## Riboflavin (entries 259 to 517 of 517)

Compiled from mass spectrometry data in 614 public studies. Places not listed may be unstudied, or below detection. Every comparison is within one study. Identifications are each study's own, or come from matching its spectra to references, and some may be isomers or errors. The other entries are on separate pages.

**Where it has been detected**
BV-2 cells (Mus musculus) — 1 study
frontal lobe (Mus musculus) — 1 study
4T1 tumor (Mus musculus) — 1 study
MSIE cells (Mus musculus) — 1 study
feces (Mus musculus with Saccharomyces boulardii) — 1 study
liver tumor (Mus musculus) — 1 study
colorectal tumor (Mus musculus) — 1 study
subcutaneous adipose tissue (Mus musculus) — 1 study
colonic contents (Mus musculus) — 1 study
gut contents (Mus musculus) — 1 study
intestinal contents (Mus musculus with Escherichia coli) — 1 study
NIH-3T3 cells (Mus musculus) — 1 study
epididymal white adipose tissue (Mus musculus) — 1 study
visceral white adipose tissue (Mus musculus) — 1 study
embryonic stem cells (Mus musculus) — 1 study
prostate (Mus musculus) — 1 study
fetal serum (Mus musculus) — 1 study
embryonic fibroblasts (Mus musculus) — 1 study
peritoneal macrophages (Mus musculus) — 1 study
cerebral cortex (Mus musculus) — 1 study
striatum (Mus musculus) — 1 study
articular cartilage (Mus musculus) — 1 study
bone marrow stromal cells (Mus musculus) — 1 study
bone marrow monocytes (Mus musculus) — 1 study
post-larva (Mytilus edulis) — 1 study
leaf (Nicotiana benthamiana) — 1 study
leaf (Nicotiana tabacum with Bacillus velezensis) — 1 study
leaf (Nicotiana tabacum) — 1 study
root (Nicotiana tabacum) — 1 study
longissimus dorsi muscle (Oryctolagus cuniculus) — 1 study
abdominal aorta (Oryctolagus cuniculus) — 1 study
seed (Oryza sativa) — 1 study
grain (Oryza sativa) — 1 study
feces (Ovis aries) — 1 study
rumen contents (Ovis aries) — 1 study
longissimus dorsi muscle (Ovis aries) — 1 study
milk (Ovis aries) — 1 study
feces (Panthera tigris altaica) — 1 study
rhizome (Paris fargesii) — 1 study
rhizome (Paris forrestii) — 1 study
rhizome (Paris polyphylla) — 1 study
rhizome (Paris polyphylla var. yunnanensis) — 1 study
cultured cells (Pasteurella multocida) — 1 study
mycelium (Penicillium italicum) — 1 study
pod (Phaseolus vulgaris) — 1 study
hemolymph (Plagiodera versicolora) — 1 study
leaf (Populus deltoides) — 1 study
phloem (Populus deltoides) — 1 study
cultured cells (Prochlorococcus marinus) — 1 study
cultured cells (Proteus mirabilis) — 1 study
cultured cells (Pseudomonas aeruginosa) — 1 study
cultured cells (Pseudomonas protegens) — 1 study
cultured cells (Pseudomonas umsongensis) — 1 study
colon (Rattus norvegicus) — 1 study
myocardium (Rattus norvegicus) — 1 study
intestinal contents (Rattus norvegicus) — 1 study
urine (Rattus norvegicus) — 1 study
left ventricle (Rattus norvegicus) — 1 study
INS-1 cells (Rattus norvegicus) — 1 study
NRK-49F cells (Rattus norvegicus) — 1 study
thallus (Reboulia hemisphaerica) — 1 study
feces (Rhinolophus ferrumequinum) — 1 study
thallus (Riccia beyrichiana) — 1 study
thallus (Riccia bifurca) — 1 study
thallus (Riccia canaliculata) — 1 study
thallus (Riccia cavernosa) — 1 study
thallus (Riccia ciliifera) — 1 study
thallus (Riccia gothica) — 1 study
thallus (Riccia gougetiana) — 1 study
thallus (Riccia sorocarpa) — 1 study
thallus (Riccia subbifurca) — 1 study
cultured cells (Roseovarius nubinhibens) — 1 study
cultured cells (Ruegeria pomeroyi) — 1 study
cultured cells (Saccharomyces cerevisiae) — 1 study
gill (Scapharca subcrenata) — 1 study
intestine (Seriola dumerili) — 1 study
midgut (Sesamia inferens) — 1 study
liver (Silurus meridionalis) — 1 study
intestinal contents (Siniperca chuatsi) — 1 study
root tip (Solanum lycopersicum) — 1 study
shoot (Solanum tuberosum) — 1 study
leaf (Solanum tuberosum with Phytophthora infestans) — 1 study
cultured cells (Streptococcus pneumoniae) — 1 study
cultured cells (Streptomyces ambofaciens) — 1 study
cultured cells (Streptomyces clavuligerus) — 1 study
cultured cells (Streptomyces virginiae) — 1 study
biceps femoris muscle (Sus scrofa) — 1 study
cervix (Sus scrofa) — 1 study
endometrium (Sus scrofa) — 1 study
jejunum (Sus scrofa) — 1 study
heart (Sus scrofa) — 1 study
jejunal contents (Sus scrofa) — 1 study
IPEC-J2 cells (Sus scrofa) — 1 study
IPEC-J2 cells (Sus scrofa with Porcine epidemic diarrhea virus) — 1 study
IPEC-J2 cells (Sus scrofa with Rotavirus A) — 1 study
IPEC-J2 cells (Sus scrofa with Rotavirus A with Porcine epidemic diarrhea virus) — 1 study
cultured cells (Synechococcus sp.) — 1 study
feces (Taeniopygia guttata) — 1 study
pupa (Telenomus remus) — 1 study
cultured cells (Thalassiosira pseudonana) — 1 study
larva (Thitarodes xiaojinensis) — 1 study
fruiting body (Tremella fuciformis) — 1 study
anther (Triticum aestivum with Fusarium graminearum) — 1 study
leaf (Triticum aestivum) — 1 study
mycelium (Verticillium dahliae) — 1 study
wine (Vitis vinifera) — 1 study
cane (Vitis vinifera) — 1 study
compost (microbial community) — 1 study
aerobic granular sludge (microbial community) — 1 study
enrichment culture (microbial community) — 1 study
rhizosphere soil (microbial community with Solanum lycopersicum) — 1 study
rhizosphere soil (microbial community with Solanum lycopersicum with Ralstonia solanacearum) — 1 study
compost (microbial community with Agaricus bisporus) — 1 study
rhizosphere (microbial community with Nicotiana tabacum) — 1 study
fermented vegetable (microbial community with Brassica napus with Allium chrysanthum) — 1 study
supragingival dental plaque (microbial community with Homo sapiens) — 1 study
stinky tofu brine (microbial community with Glycine max) — 1 study
coastal seawater (microbial community) — 1 study
lake water (microbial community) — 1 study
hindgut (microbial community with Bombus terrestris) — 1 study
rhizosphere soil (microbial community with Arachis hypogaea) — 1 study
cecal microbiota culture (microbial community with Mus musculus) — 1 study

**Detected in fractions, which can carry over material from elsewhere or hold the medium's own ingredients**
cultured cells, culture medium (Enterococcus faecium) — 2 studies
cultured cells, culture medium (Saccharomyces cerevisiae) — 2 studies
cultured cells, culture medium (Akkermansia muciniphila) — 1 study
cell suspension culture, soluble fraction (Arabidopsis thaliana) — 1 study
cultured cells, culture medium (Aspergillus fumigatus) — 1 study
cultured cells, extracellular vesicles (Bacillus subtilis) — 1 study
cultured cells, culture medium (Bacillus subtilis) — 1 study
cultured cells, culture medium (Bifidobacterium longum) — 1 study
root apoplastic fluid, culture medium (Brassica rapa with Pseudomonas sp.) — 1 study
root exudates (Brassica rapa) — 1 study
duodenum, mucus (Camelus bactrianus) — 1 study
jejunum, mucus (Camelus bactrianus) — 1 study
ileum, mucus (Camelus bactrianus) — 1 study
flower, culture medium (Dendrobium officinale) — 1 study
leaf, nanovesicles (Eruca vesicaria subsp. sativa) — 1 study
cultured cells, culture medium (Escherichia coli) — 1 study
culture medium (Escherichia coli) — 1 study
root, root exudates (Glycine max) — 1 study
seawater, dissolved metabolites (Gorgonia ventalina) — 1 study
PANC-1 cells, culture medium (Homo sapiens) — 1 study
urine, extracellular vesicles (Homo sapiens) — 1 study
glioblastoma stem cells, culture medium (Homo sapiens) — 1 study
glioblastoma stem cells, culture medium (Homo sapiens with Rattus norvegicus) — 1 study
adipocytes, culture medium (Homo sapiens) — 1 study
gastric cancer organoids, culture medium (Homo sapiens) — 1 study
HepG2 cells, culture medium (Homo sapiens) — 1 study
HCE-T cells, culture medium (Homo sapiens) — 1 study
HepaRG cells, culture medium (Homo sapiens) — 1 study
hepatocytes, culture medium (Homo sapiens) — 1 study
cultured cells, culture medium (Lacticaseibacillus rhamnosus) — 1 study
cultured cells, culture medium (Limosilactobacillus fermentum) — 1 study
proximal colon, mucus (Mus musculus) — 1 study
mid colon, mucus (Mus musculus) — 1 study
distal colon, mucus (Mus musculus) — 1 study
bone marrow-derived macrophages, culture medium (Mus musculus) — 1 study
MSIE cells, culture medium (Mus musculus) — 1 study
root, root exudates (Musa acuminata) — 1 study
cultured cells, culture medium (Myxococcus xanthus) — 1 study
seawater, dissolved metabolites (Plexaura homomalla) — 1 study
seawater, dissolved metabolites (Porites astreoides) — 1 study
seawater, dissolved metabolites (Pseudodiploria strigosa) — 1 study
seawater, dissolved metabolites (Ramicrusta textilis) — 1 study
brain organoids, culture medium (Rattus norvegicus) — 1 study
hepatocytes, culture medium (Rattus norvegicus) — 1 study
cultured cells, culture medium (Ruegeria pomeroyi) — 1 study
cultured cells, culture medium (Saccharomyces cerevisiae with Weissella confusa) — 1 study
seawater, dissolved metabolites (Siderastrea siderea) — 1 study
cultured cells, culture medium (Sphingomonas montis) — 1 study
cultured cells, culture medium (Staphylococcus epidermidis) — 1 study
cultured cells, culture medium (Staphylococcus saprophyticus) — 1 study
cultured cells, culture medium (Streptomyces sp. HU2014) — 1 study
cultured cells, culture medium (Synechococcus elongatus) — 1 study
cultured cells, culture medium (Weissella confusa) — 1 study
gut microbiome culture, culture medium (microbial community) — 1 study
coral reef seawater, dissolved fraction (microbial community) — 1 study
seawater, dissolved fraction (microbial community) — 1 study
in vitro gut fermenter, ascending colon compartment, culture medium (microbial community) — 1 study
in vitro gut fermenter, transverse colon compartment, culture medium (microbial community) — 1 study
seawater, dissolved metabolites (microbial community) — 1 study
deep seawater, dissolved organic matter (microbial community) — 1 study
hydrothermal vent fluid, dissolved organic matter (microbial community) — 1 study
fecal microbiota, extracellular vesicles (microbial community) — 1 study

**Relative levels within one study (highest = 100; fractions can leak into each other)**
Homo sapiens: in vitro gut fermenter, ascending colon compartment culture medium 100, feces 28, in vitro gut fermenter, transverse colon compartment culture medium 8, in vitro gut fermenter, descending colon compartment culture medium 5

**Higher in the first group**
Fusarium graminearum co-culture 24 h vs 0 h — anthers of Triticum aestivum plants at flowering — 7.2-fold (n=3)
DFMO vs untreated — mouse B16 melanoma cells — 2.6-fold (n=7)
experimental NEC vs healthy control — blood serum of 13-day-old neonatal mice — 1.7-fold (n=4)
cholecystectomy vs sham operation, 6 weeks after surgery — serum of C57BL/6 mice — 2.1-fold (n=6)
OXPA (0.85 µM, 5 h) vs DMSO vehicle — cultured bloodstream-form Trypanosoma brucei brucei — 1.7-fold (n=4)
tumour vs adjacent normal tissue, patients over 65 — breast tissue from women with hormone receptor-positive invasive breast cancer — 2.4-fold (n=9)
DSS-induced colitis vs healthy — colonic contents of male C57BL/6 mice — 6.9-fold (n=8)
saline-alkali stress (pH 8.5, 0.5% NaCl) vs normal medium — colonies of Bacillus siamensis BT-9-1 grown on YM agar — 2.5-fold (n=3)
10 mg/L tetracycline vs no antibiotic — culture supernatants of synthetic bacterial consortia (one to three strains isolated from antibiotic-acclimated activated sludge) grown 4 h in minimal medium — 6.6-fold (n=104)
10 mg/L oxytetracycline vs no antibiotic — culture supernatants of synthetic bacterial consortia (one to three strains isolated from antibiotic-acclimated activated sludge) grown 4 h in minimal medium — 7.8-fold (n=103)
tetracycline plus oxytetracycline (10 mg/L each) vs no antibiotic — culture supernatants of synthetic bacterial consortia (one to three strains isolated from antibiotic-acclimated activated sludge) grown 4 h in minimal medium — 5.7-fold (n=104)
80 µmol/L gadolinium (8 days) vs normal medium — Euglena gracilis cultured cells — 1.7-fold (n=3)
6400 µmol/L uric acid (48 h) vs plain MRS medium — conditioned MRS culture medium of Limosilactobacillus fermentum strain M5e grown anaerobically — 2.2-fold (n=3)
phosphorus stress vs nutrient replete — cultured cells of the diatom Chaetoceros affinis CCMP159 — 4-fold (n=3)
phosphorus stress vs nutrient replete — cultured cells of the coccolithophore Gephyrocapsa oceanica RCC1303 — 6.5-fold (n=3)
nitrogen stress vs nutrient replete — cultured cells of the haptophyte Prymnesium (Chrysochromulina) polylepis CCMP1757 — 3-fold (n=3)
coevolved isolate E6 vs parental strain — culture medium of Lactiplantibacillus plantarum grown in chemically defined medium with amino acids — 9.1-fold (n=3)
coevolved isolate B4 vs parental strain — Lactiplantibacillus plantarum cells grown in chemically defined medium with amino acids — 8.5-fold (n=3)
spxB mutant vs wild type — Streptococcus pneumoniae D39 cells grown in chemically defined medium — 3.7-fold (n=6)
spxB lctO double mutant vs wild type — Streptococcus pneumoniae D39 cells grown in chemically defined medium — 4.5-fold (n=6)
acetate vs glucose as carbon source — Escherichia coli K-12 cells grown in shake flasks — 2.3-fold (n=3)
fumarate vs glucose as carbon source — Escherichia coli K-12 cells grown in shake flasks — 1.6-fold (n=3)
galactose vs glucose as carbon source — Escherichia coli K-12 cells grown in shake flasks — 1.7-fold (n=3)
glucosamine vs glucose as carbon source — Escherichia coli K-12 cells grown in shake flasks — 1.7-fold (n=3); this study has 2 more such comparisons
black rice varieties vs brown rice varieties — mature unmilled grains of Asian rice (Oryza sativa) varieties — 3-fold (n=4)
red rice varieties vs brown rice varieties — mature unmilled grains of Asian rice (Oryza sativa) varieties — 1.6-fold (n=4)
7,8-dihydroxyflavone vs no compound — culture supernatant of mouse gut bacteria grown in vitro — 2-fold (n=3)
esca chlorotic leaves vs healthy vines — leaves of field-grown Vitis vinifera 'Malvasia Fina' vines — 1.7-fold (n=6)
high-fat diet vs standard diet, wild type — liver of adult male C57BL/6J mice — 2.9-fold (n=5)
high-fat diet vs standard diet, NQO1 transgenic — liver of adult male C57BL/6J mice — 3-fold (n=5)
Ralstonia solanacearum inoculated vs uninoculated, both at 25 °C — rhizosphere soil of tomato (Solanum lycopersicum) plants — 2.5-fold (n=6)
Ralstonia solanacearum inoculated vs uninoculated, both at 35 °C — rhizosphere soil of tomato (Solanum lycopersicum) plants — 1.9-fold (n=6)
high-protein low-oil substitution line vs Suinong14 — roots of Glycine max plants at 85 days — 3.2-fold (n=6)
lactating cows vs growing heifers, normal period — rumen fluid of lactating Holstein cows vs rumen fluid of Holstein growing heifers — 8.5-fold (n=6)
Porites astreoides exudates vs seawater incubated without organisms — dissolved metabolites solid-phase extracted from 0.2 µm-filtered Caribbean seawater after 8 h incubation in tanks — 2.8-fold (n=3)
15 days vs 0 days of fermentation — Changsha stinky tofu fermentation brine — 7.2-fold (n=6)
60 days vs 0 days of fermentation — Changsha stinky tofu fermentation brine — 2.7-fold (n=6)
cigarette smoke exposure vs none, 9 weeks — urine of Sprague-Dawley rats — 2.2-fold (n=10)

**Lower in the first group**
high-fat high-fructose diet vs basal diet (10 weeks) — blood plasma of male Sprague-Dawley rats — 1.8-fold (n=6)
B. infantis YLGB-1496 low dose vs saline, both with experimental NEC — blood serum of 13-day-old neonatal mice — 2.1-fold (n=4)
stroke ipsilateral vs sham, 1 day — brain tissue (cortex, hippocampus and thalamus) of male C57BL/6J mice — 1.6-fold (n=6)
expansion stage (115 days) vs initiation stage (70 days) — bulbils of field-grown Tiegun yam (Dioscorea polystachya) — 2.9-fold (n=6)
broth after Fusobacterium mortiferum growth vs uninoculated broth — brain heart infusion broth culture medium of Fusobacterium mortiferum ATCC 25557 — 2.5-fold (n=4)
uric acid (6400 µmol/L, 48 h) vs MRS medium alone — conditioned MRS medium of Lacticaseibacillus rhamnosus M2b cultures — 1.7-fold (n=6)
nitrogen stress vs nutrient replete — cultured cells of the raphidophyte Heterosigma akashiwo CCMP2393 — 2.8-fold (n=3)
zinc stress vs untreated — Streptococcus pneumoniae D39 cells grown in chemically defined medium — 1.6-fold (n=6)
live L. johnsonii culture vs MRS medium control — culture supernatant of Lactobacillus johnsonii in MRS medium — 9.9-fold (n=3)
algU mutant vs wild type, both under 400 mM NaCl hyperosmotic stress — Pseudomonas protegens cells grown in NB medium with 400 mM NaCl to early log phase — 4.1-fold (n=6)
50 vs 30 days after pollination — embryos of developing Juglans mandshurica fruit — 9.2-fold (n=3)
70 vs 30 days after pollination — embryos of developing Juglans mandshurica fruit — 40-fold (n=3)
90 vs 30 days after pollination — embryos of developing Juglans mandshurica fruit — 110-fold (n=3)
surgically induced reflux esophagitis vs sham surgery, both given saline — lower esophagus of male Wistar rats — 1.5-fold (n=6)
DSS-induced colitis vs untreated control — feces of adult C57BL/6J mice — 2.2-fold (n=8)
wild vs captive red deer — feces of Gansu red deer (Cervus elaphus kansuensis) — 3.7-fold (n=6)
antibiotic treatment vs untreated — feces of female C57BL/6J mice — 8.4-fold (n=8)
96 h vs 0 h of Lactococcus lactis milk fermentation — cow milk fermented by Lactococcus lactis kefir isolates — 1.7-fold (n=11)
fermentation day 10 vs day 0 — Huang Suan fermented vegetable made from young rapeseed pods and Allium chrysanthum — 1.5-fold (n=3)
fermentation day 15 vs day 0 — Huang Suan fermented vegetable made from young rapeseed pods and Allium chrysanthum — 1.5-fold (n=3)
ERRα knockout vs wild type — hearts of 15-week-old male FVB mice — 1.6-fold (n=8)
ErbB2 knock-in plus ERRα knockout vs wild type — hearts of 15-week-old male FVB mice — 1.9-fold (n=8)
ErbB2 knock-in plus ERRα knockout vs ErbB2 knock-in alone — hearts of 15-week-old male FVB mice — 1.7-fold (n=8)
Vibrio parahaemolyticus challenge vs saline, both with control dsRNA — hemolymph plasma of Pacific white shrimp (Litopenaeus vannamei) — 4.6-fold (n=6)
early supplementary milk replacer vs sow's milk only — jejunal contents of 21-day-old Bamei suckling piglets — 1.7-fold (n=17)
ccRCC tumour vs adjacent normal kidney — surgically resected human kidney tissue from clear cell renal cell carcinoma patients — 3.5-fold (n=11)
unilateral ischemia-reperfusion vs sham surgery (day 10) — kidney of adult male C57BL/6 mice — 4.2-fold (n=4)
noon (12:00) vs night (2:00) sampling — planktonic microbiome from Lake Taihu surface water collected on 0.7 µm glass-fibre filters — 2-fold (n=4)
KMT9α siRNA knockdown vs control siRNA (72 h) — human PC-3M prostate cancer cells — 1.9-fold (n=6)
L. salivarius KS1018 1.5 × 10^9 CFU/day (56 days) vs no probiotic — rumen fluid of male Hu lambs — 2.1-fold (n=7)
10 vs 7 days after flowering, cultivar Nipponbare — developing grains of field-grown Oryza sativa — 1.6-fold (n=4)
14 vs 10 days after flowering, cultivar Nongken 58 — developing grains of field-grown Oryza sativa — 1.9-fold (n=4)
28 vs 14 days after flowering, cultivar Nongken 58 — developing grains of field-grown Oryza sativa — 1.7-fold (n=4)
high-protein low-oil substitution line vs Suinong14 — seeds of Glycine max at late maturity (100 days) — 31-fold (n=6)

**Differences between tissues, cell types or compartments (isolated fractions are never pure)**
descending colon vs ascending colon compartment — culture supernatant from the descending colon compartment of a SHIME in vitro gut fermenter inoculated with human feces vs culture supernatant from the ascending colon compartment of a SHIME in vitro gut fermenter inoculated with human feces — 19-fold lower (n=26)
transverse colon vs ascending colon compartment — culture supernatant from the transverse colon compartment of a SHIME in vitro gut fermenter inoculated with human feces vs culture supernatant from the ascending colon compartment of a SHIME in vitro gut fermenter inoculated with human feces — 10-fold lower (n=26)